TG 14:0_16:1_18:2

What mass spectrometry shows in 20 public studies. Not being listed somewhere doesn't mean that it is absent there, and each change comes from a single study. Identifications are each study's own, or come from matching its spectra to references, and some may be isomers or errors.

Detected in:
liver (Mus musculus); 3 studies
blood plasma (Mus musculus); 2 studies
coelomic fluid (Azumapecten farreri); 1 study
kidney marrow (Danio rerio); 1 study
HCT116 cells (Homo sapiens); 1 study
tear fluid (Homo sapiens); 1 study
blood plasma (Homo sapiens); 1 study
gingiva (Homo sapiens); 1 study
cerebral cortex (Homo sapiens); 1 study
skin wound (Mus musculus); 1 study
heart (Mus musculus); 1 study
skin (Mus musculus); 1 study
kidney (Mus musculus); 1 study
testis (Mus musculus); 1 study
left ventricle (Papio anubis); 1 study
backfat (Sus scrofa); 1 study
liver (Sus scrofa); 1 study
larva (Tenebrio molitor); 1 study

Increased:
liver of female mice fed a high-fat, high-fructose, cholesterol-rich diet | hepatocyte PGC-1α4 overexpression vs Alb-Cre control, females on MASLD diet | 5.1-fold (n=10)
liver of male mice fed a high-fat, high-fructose, cholesterol-rich diet | hepatocyte PGC-1α4 overexpression vs Alb-Cre control, males on MASLD diet | 1.9-fold (n=11)

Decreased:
human HCT116 colorectal cancer cells | ECI2 overexpression vs negative control vector | 1.7-fold (n=3)
human tear fluid collected on Schirmer strips | dry eye disease vs healthy | 1.9-fold (n=3)